== Lipids detected in human urine supernatant by negative-mode reversed-phase LC-MS ==

Urine was collected from people with clear cell renal cell carcinoma, the most common kidney cancer, and from healthy controls. Cells were removed by centrifugation, and lipids were extracted from the cleared supernatant with a methyl tert-butyl ether protocol. The extracts were analysed by untargeted reversed-phase chromatography and mass spectrometry in negative ion mode. This page lists the lipid names reported across all samples from both groups together.

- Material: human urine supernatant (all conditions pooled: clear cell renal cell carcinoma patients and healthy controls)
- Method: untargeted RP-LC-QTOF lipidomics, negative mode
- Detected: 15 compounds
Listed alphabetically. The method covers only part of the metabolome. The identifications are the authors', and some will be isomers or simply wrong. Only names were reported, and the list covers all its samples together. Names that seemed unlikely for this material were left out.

- PE 34:1
- PE 34:2
- PE 36:1
- PE 36:2
- PE 36:3
- PE 36:4
- PE 38:3
- PE 38:4
- PS 34:1
- PS 34:2
- PS 36:1
- PS 36:2
- PS 36:4
- PS 38:3
- PS 38:4

The names listed are phosphatidylethanolamines and phosphatidylserines, with 34 to 38 acyl carbons and one to four double bonds. Names are given at the level of summed composition, so which fatty acid chains are paired in each species is not resolved. Lipids in cell-free urine may come from shed membranes and extracellular vesicles along the urinary tract as well as from the kidney.